**Metabolites detected in human blood from Hunner-type interstitial cystitis patients and healthy controls (HILIC, negative ion mode)**

Blood was collected from people with Hunner-type interstitial cystitis/bladder pain syndrome, a chronic bladder disorder with pelvic pain and urinary frequency, and from healthy controls. Small molecules were extracted by protein precipitation with cold methanol/acetonitrile and analysed by hydrophilic-interaction liquid chromatography and high-resolution mass spectrometry in negative ion mode. Compounds were identified by accurate mass and MS/MS spectra matched to an in-house library of standards. The study was looking at gut-microbe-derived metabolites, especially bile acids, as possible drivers of bladder injury.

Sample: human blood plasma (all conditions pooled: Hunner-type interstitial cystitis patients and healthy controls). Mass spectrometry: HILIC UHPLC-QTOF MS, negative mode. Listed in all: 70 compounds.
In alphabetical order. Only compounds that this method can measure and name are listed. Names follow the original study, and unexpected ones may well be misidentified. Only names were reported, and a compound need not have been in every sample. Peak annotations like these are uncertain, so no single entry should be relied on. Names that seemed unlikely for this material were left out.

• 1,5-Anhydroglucitol
• 2-Hydroxybutyric acid
• 3-Hydroxy-3-methylglutaric acid
• 3-Hydroxybutyric acid
• 3-Hydroxydecanoic acid
• 3-Hydroxyoctanoic acid
• 3-Ureidopropionic acid
• 4-Hydroxybenzoic acid
• 4-Pyridoxic acid
• Acetaminophen sulfate
• Allantoin
• alpha-Tocopherol
• Arachidic acid
• Aspartic acid
• Bilirubin
• Cholesterol sulfate
• Citric acid
• Citrulline
• CMPF
• Creatinine
• Cysteine-glutathione disulfide
• Dehydroepiandrosterone sulfate
• FA 20:1
• FA 24:1
• Glucose
• Glutamic acid
• Glutamine
• Glycerophosphoethanolamine
• Glycolithocholic acid
• Hexadecanedioic acid
• Hippuric acid
• Homovanillic acid sulfate
• Hydroxyphenyllactic acid
• Hypoxanthine
• Indole-3-propionic acid
• Indoxyl sulfate
• Lauric acid
• LPE 18:2
• Malic acid
• Mannose
• Methionine
• N-Acetyltryptophan
• Palmitic acid
• PE 16:0_18:1
• PE 16:0_18:2
• PE 16:0_20:4
• PE 18:0_18:2
• PE P-16:0/22:6
• PE P-18:0/22:6
• Pentadecanoic acid
• Phenylalanine
• Phenyllactic acid
• PI 38:5
• Proline
• Pseudouridine
• Pyruvic acid
• S1P d18:1
• SM 18:1;O2/18:0
• SM 32:1;O2
• SM 34:2;O2
• SM 40:2;O2
• SM 42:3;O2
• Taurodeoxycholic acid
• Tetradecanedioic acid
• Threonic acid
• Tryptophan
• Uracil
• Uric acid
• Ursodeoxycholic acid
• Xanthine

Alongside amino acids, purine breakdown products and TCA-cycle acids such as citric and malic acid, the list includes several compounds made by gut bacteria or their host co-metabolism, including indoxyl sulfate, hippuric acid and indole-3-propionic acid. Bile acids detected here include taurodeoxycholic, glycolithocholic and ursodeoxycholic acid. Acetaminophen sulfate is a paracetamol metabolite and reflects medication use by some donors.